# PC 17:0_20:4

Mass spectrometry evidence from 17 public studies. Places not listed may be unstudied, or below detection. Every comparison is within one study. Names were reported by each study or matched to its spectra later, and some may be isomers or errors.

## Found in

- blood plasma (Homo sapiens) [3 studies]
- liver (Mus musculus) [3 studies]
- blood serum (Homo sapiens) [2 studies]
- blood serum (Mus musculus) [2 studies]
- colorectal tumor (Homo sapiens) [1 study]
- breast cancer xenograft (Homo sapiens with Mus musculus) [1 study]
- breast cancer xenograft (Homo sapiens with Mus musculus with Gallus gallus) [1 study]
- gingiva (Homo sapiens) [1 study]
- breast cancer cell lines (Homo sapiens) [1 study]
- skin wound (Mus musculus) [1 study]
- colon (Mus musculus) [1 study]
- kidney (Mus musculus) [1 study]

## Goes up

- periodontitis vs periodontally healthy — human gingival tissue biopsies — 1.6-fold (n=32)

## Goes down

- chick CAM engraftment vs ex vivo slice culture, day 9 — human primary triple-negative breast cancer patient-derived xenograft tumour tissue — 1.5-fold (n=3)